**Metabolites in colonic contents of control male C57BL/6 mice**

A 3-cm segment of colon was taken from untreated adult male C57BL/6 mice, and its luminal contents were scraped off. The contents were extracted with cold aqueous methanol and profiled by untargeted reverse-phase LC-MS in positive ion mode. The colon holds the densest gut microbial community, so its contents mix host, dietary and bacterial metabolites.

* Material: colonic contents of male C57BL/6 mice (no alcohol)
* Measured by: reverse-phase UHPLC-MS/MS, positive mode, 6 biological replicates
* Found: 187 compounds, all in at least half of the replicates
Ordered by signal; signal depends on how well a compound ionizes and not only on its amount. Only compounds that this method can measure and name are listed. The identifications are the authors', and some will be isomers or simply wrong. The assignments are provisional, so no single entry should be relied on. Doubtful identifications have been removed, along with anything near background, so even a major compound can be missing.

1. Hypoxanthine
2. Creatine
3. Phenylalanine
4. Tyrosine
5. Nicotinic acid
6. Methionine
7. Proline
8. Valine
9. Glutamic acid
10. Carnitine
11. CAR 2:0
12. Pyroglutamic acid
13. Uracil
14. Spermidine
15. Betaine
16. Arginine
17. gamma-Glu-Leu
18. Thymine
19. Inosine
20. 7-Ketolithocholic acid
21. LPC O-18:1
22. Glutamine
23. CAR 3:0
24. LPC 22:6
25. LPC O-16:0
26. LPC 18:2
27. Citrulline
28. Aspartic acid
29. Creatinine
30. Adenine
31. Urocanic acid
32. Linoleoyl ethanolamide
33. LPC 20:4
34. LPC 18:0
35. Glutathione
36. Phytosphingosine
37. Trigonelline
38. Indole
39. Kynurenine
40. Threonine
41. Gly-Leu
42. gamma-Glu-Glu
43. Isoleucine
44. Cytidine
45. Dihydrothymine
46. Cytosine
47. 7-Methylguanine
48. Lysine
49. 4-Acetamidobutanoic acid
50. Riboflavin
51. N-Acetylcadaverine
52. Maltose
53. Gly-Pro
54. Nicotinamide
55. Val-Pro
56. Glutathione disulfide
57. Methylimidazoleacetic acid
58. N1-Methyl-4-pyridone-3-carboxamide
59. N-Acetylglucosamine
60. Pro-Gly
61. Gly-Val
62. Gly-Phe
63. Pyridoxal
64. Glu-Gln
65. Ala-Pro
66. Indole-3-acetic acid
67. Ergothioneine
68. Hypotaurine
69. LPE 20:4
70. Dihydrouracil
71. LPE 18:0
72. LPE 22:6
73. Thiamine
74. Glu-Thr
75. N-Acetylornithine
76. LPC 20:2
77. Ornithine
78. N6-Acetyllysine
79. Ala-Val
80. Gly-Tyr
81. AMP
82. LPC 15:0
83. N8-Acetylspermidine
84. Guanidoacetic acid
85. LPC 20:1
86. 1-Methyladenosine
87. Adenosine
88. Ala-Ala
89. 4-Guanidinobutanoic acid
90. CAR 18:1
91. Genistein
92. Methylmalonic acid
93. gamma-Glu-Cys
94. LPC 16:0
95. 5-Hydroxyindoleacetic acid
96. Choline
97. Palmitoylethanolamide
98. Thr-Leu
99. LPC 18:3
100. Cysteine
101. N6,N6,N6-Trimethyllysine
102. LPE 16:1
103. CAR 6:0
104. N-Acetylleucine
105. 1-Methylguanine
106. Ala-Ile
107. GABA
108. LPC 22:4
109. Histamine
110. CAR 16:1
111. LPC O-18:0
112. LPC 22:5
113. LPC 20:5
114. CMP
115. N-Acetylaspartic acid
116. CAR 18:0
117. Deoxycytidine
118. Asp-Phe
119. 1-Methylhistidine
120. Sphingosine
121. Glycitein
122. LPE 18:1
123. MG 20:4
124. Asparagine
125. Ala-Gln
126. Phenylacetylglycine
127. Saccharopine
128. LPC 17:0
129. Kynurenic acid
130. Pro-Hyp
131. 5-Hydroxytryptophan
132. LPC 20:3
133. Cys-Gly
134. N-Acetylphenylalanine
135. LPC 18:1
136. GMP
137. Glucose 1-phosphate
138. Serotonin
139. Carnosine
140. CAR 14:1
141. DG 16:0_18:2
142. PC 16:0_16:0
143. SPB 16:1;O2
144. S-Adenosylmethionine
145. Tyr-Ala
146. FMN
147. Deoxyguanosine
148. Biliverdin
149. LPE 16:0
150. dAMP
151. UMP
152. N-Acetyltryptophan
153. Glucose 6-phosphate
154. Sphinganine
155. Ala-Tyr
156. Tyr-Tyr
157. Anserine
158. MG 18:0
159. Phe-Phe
160. LPE 22:5
161. Deoxyadenosine
162. PE 18:1_18:2
163. Cyclo(Pro-Tyr)
164. Phenylacetylglutamine
165. PE 18:2_18:2
166. Indolelactic acid
167. S-Adenosylhomocysteine
168. Deoxyuridine
169. Retinol
170. dCMP
171. CAR 16:0
172. N1-Acetylspermine
173. CAR 10:0
174. Cholesterol
175. Sedoheptulose 7-phosphate
176. Acetylglycine
177. Cystathionine
178. MG 18:1
179. SM 34:1;O2
180. Gondoic acid
181. 5'-Methylthioadenosine
182. LPE 17:0
183. Genistin
184. MG 16:0
185. PE O-18:2_22:6
186. LPC 20:0
187. PE 18:0_18:1

Hypoxanthine and creatine rank above the dietary amino acids here. Microbial tryptophan products such as indole and indole-3-acetic acid are among the detected compounds, as are the polyamine spermidine and N-acetylcadaverine.